== N-Acetylglucosamine 1-phosphate ==

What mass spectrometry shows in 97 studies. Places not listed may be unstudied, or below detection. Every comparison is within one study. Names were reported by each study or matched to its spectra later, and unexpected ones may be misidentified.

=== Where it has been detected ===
  liver (Mus musculus)	11 studies
  blood serum (Mus musculus)	4 studies
  milk (Bos taurus)	2 studies
  cultured cells (Helicobacter pylori)	2 studies
  breast milk (Homo sapiens)	2 studies
  cultured cells (Komagataella phaffii)	2 studies
  gastrocnemius muscle (Mus musculus)	2 studies
  feces (Mus musculus)	2 studies
  quadriceps muscle (Mus musculus)	2 studies
  brain (Mus musculus)	2 studies
  cultured cells (Salmonella enterica)	2 studies
  salivary gland (Aedes aegypti)	1 study
  embryo (Anopheles gambiae)	1 study
  mycelium (Aspergillus fumigatus)	1 study
  taproot (Beta vulgaris)	1 study
  hemolymph (Bombus terrestris)	1 study
  midgut (Bombyx mori)	1 study
  milk (Bos grunniens)	1 study
  milk (Bubalus bubalis)	1 study
  cultured cells (Candida glabrata)	1 study
  milk (Capra hircus)	1 study
  ovary (Capra hircus)	1 study
  liver (Eleutheronema tetradactylum)	1 study
  milk (Equus asinus)	1 study
  milk (Equus caballus)	1 study
  cecal contents (Gallus gallus)	1 study
  cecum (Gallus gallus)	1 study
  jejunal contents (Gallus gallus)	1 study
  liver (Gallus gallus)	1 study
  HEK293 cells (Homo sapiens)	1 study
  liver (Homo sapiens)	1 study
  myometrium (Homo sapiens)	1 study
  HK-2 cells (Homo sapiens)	1 study
  glioma cells (Homo sapiens)	1 study
  A2780/DDP cells (Homo sapiens)	1 study
  bronchial epithelial lining fluid (Homo sapiens)	1 study
  Ramos cells (Homo sapiens)	1 study
  PC-3M cells (Homo sapiens)	1 study
  patient-derived xenograft tumor (Homo sapiens with Mus musculus)	1 study
  breast tumor (Homo sapiens)	1 study
  MIA PaCa-2 cells (Homo sapiens)	1 study
  MCF-7 cells (Homo sapiens)	1 study
  MDA-MB-231 cells (Homo sapiens)	1 study
  Lu-139 xenograft tumor (Homo sapiens with Mus musculus)	1 study
  glioblastoma xenograft (Homo sapiens with Mus musculus)	1 study
  ascending aorta (Homo sapiens)	1 study
  pancreas (Homo sapiens)	1 study
  Panc 10.05 cells (Homo sapiens)	1 study
  ISE6 cells (Ixodes scapularis)	1 study
  ISE6 cells (Ixodes scapularis with Anaplasma phagocytophilum)	1 study
  ISE6 cells (Ixodes scapularis with Borrelia burgdorferi)	1 study
  ISE6 cells (Ixodes scapularis with Rickettsia buchneri)	1 study
  forewing (Lycorma delicatula)	1 study
  tumor-associated macrophages (Mus musculus)	1 study
  heart left ventricle (Mus musculus)	1 study
  hepatocellular carcinoma (Mus musculus)	1 study
  4T1 tumor (Mus musculus)	1 study
  MSIE cells (Mus musculus)	1 study
  liver tumor (Mus musculus)	1 study
  J2 macrophages (Mus musculus)	1 study
  J2 macrophages (Mus musculus with Cowpox virus)	1 study
  NIH-3T3 cells (Mus musculus)	1 study
  epididymal white adipose tissue (Mus musculus)	1 study
  skeletal muscle (Mus musculus)	1 study
  embryonic stem cells (Mus musculus)	1 study
  prostate (Mus musculus)	1 study
  placenta (Mus musculus)	1 study
  fetal serum (Mus musculus)	1 study
  cerebral cortex (Mus musculus)	1 study
  embryonic fibroblasts (Mus musculus)	1 study
  striatum (Mus musculus)	1 study
  heart (Mus musculus)	1 study
  bone marrow stromal cells (Mus musculus)	1 study
  milk (Ovis aries)	1 study
  gill (Penaeus vannamei)	1 study
  cultured cells (Pseudomonas umsongensis)	1 study
  INS-1 cells (Rattus norvegicus)	1 study
  CTX TNA2 cells (Rattus norvegicus)	1 study
  cultured cells (Saccharomyces cerevisiae)	1 study
  cultured cells (Streptococcus pneumoniae)	1 study
  cultured cells (Streptomyces clavuligerus)	1 study
  cultured cells (Streptomyces virginiae)	1 study
  cultured cells (Sulfitobacter sp.)	1 study
  oocytes (Sus scrofa)	1 study
  jejunum (Sus scrofa)	1 study
  heart (Sus scrofa)	1 study
  pupa (Telenomus remus)	1 study
  compost (microbial community with Agaricus bisporus)	1 study
  supragingival dental plaque (microbial community with Homo sapiens)	1 study
  hindgut (microbial community with Bombus terrestris)	1 study

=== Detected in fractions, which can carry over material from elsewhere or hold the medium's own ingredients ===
  cultured cells, extracellular vesicles (Alicyclobacillus acidoterrestris)	1 study
  cultured cells, culture medium (Enterococcus faecium)	1 study
  cultured cells, outer membrane vesicles (Escherichia coli)	1 study
  cultured cells, outer membrane vesicles (Lactococcus lactis)	1 study
  cultured cells, culture medium (Limosilactobacillus fermentum)	1 study
  cultured cells, culture medium (Rhizopus microsporus)	1 study

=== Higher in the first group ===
  cisplatin-resistant human A2780/DDP ovarian cancer cells | cisplatin (10 µM, 24 h) vs control | 2.6x (n=3)
  enterotoxigenic Escherichia coli (ETEC) cells grown 18 h in LB medium | phage-resistant mutant WRP vs wild type | 11x (n=6)
  Candida glabrata cells cultured in DMEM for 3 h | ASN2 deletion vs wild type | 7.8x (n=6)
  Streptococcus pneumoniae D39 cells grown in chemically defined medium | zinc stress vs untreated | 56x (n=6)
  Streptococcus pneumoniae D39 cells grown in chemically defined medium | spxB mutant vs wild type | 4.5x (n=6)
  Streptococcus pneumoniae D39 cells grown in chemically defined medium | spxB lctO double mutant vs wild type | 5.3x (n=6)
  embryos laid by blood-fed Anopheles gambiae females | maternal AgTL2 knockdown vs dsGFP control, embryos at 36-38 h after laying | 4.6x (n=3)
  left ventricular myocardium of male C57BL/6J mice | myocardial ischemia-reperfusion (infarct border zone) vs sham | 1.6x (n=8)
  Ixodes scapularis ISE6 embryonic cells | Borrelia burgdorferi infection (1 h) vs uninfected | 4.7x (n=4)
  liver of male ICR mice | tetracycline vs saline | 1.9x (n=7)
  liver of male C57BL/6J mice | carbon tetrachloride-induced acute liver injury vs olive oil control | 1.7x (n=7)
  liver of adult male C57BL/6J mice | high-fat diet vs standard diet, wild type | 1.6x (n=5)
  subcutaneous xenograft tumors of human Lu-139 small cell lung cancer cells in NOG mice | niacin-free diet vs normal diet, both with GNE-617 | 1.8x (n=4)
  subcutaneous xenograft tumors of human Lu-139 small cell lung cancer cells in NOG mice | GNE-617 vs untreated, both on niacin-free diet | 2.1x (n=4)
  quadriceps muscle of adult male C57BL/6NTac mice | clenbuterol (5 days) vs regular water, both overnight fasted | 2.2x (n=7)
  taproots of greenhouse-grown sugarbeet (Beta vulgaris) plants | 120 d storage at 5 °C vs at harvest | 4.7x (n=6)
  taproots of greenhouse-grown sugarbeet (Beta vulgaris) plants | 40 d storage at 12 °C vs at harvest | 4x (n=6)

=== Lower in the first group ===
  Candida glabrata cells cultured in DMEM for 3 h | 1 mM L-asparagine vs unsupplemented, both ASN2 deletion | 5.1x (n=6)
  DMEM/F12 culture medium | E. coli-conditioned vs fresh DMEM/F12 medium | 37x (n=5)
  embryos laid by blood-fed Anopheles gambiae females | 22-24 h vs 4-6 h after laying, dsGFP control embryos | 4.1x (n=3)
  embryos laid by blood-fed Anopheles gambiae females | 36-38 h vs 4-6 h after laying, dsGFP control embryos | 9.2x (n=3)
  taproots of greenhouse-grown sugarbeet (Beta vulgaris) plants | storage at 12 °C vs 5 °C, both for 120 d | 3.1x (n=6)